7,8-Dihydroneopterin

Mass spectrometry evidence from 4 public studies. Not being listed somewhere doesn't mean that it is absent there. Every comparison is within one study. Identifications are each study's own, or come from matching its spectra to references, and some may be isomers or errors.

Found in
• urine (Homo sapiens)  3 studies
• cultured cells (Escherichia coli)  1 study

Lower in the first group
• stationary phase (3 d) vs exponential phase, on glucose, in Escherichia coli K-12 cells grown in shake flasks: 4.5x (n=3)
• ultra-processed diet vs unprocessed diet (2 weeks each, crossover), in urine (spot and 24-h) of adults in an inpatient feeding trial: 2.9x (n=20)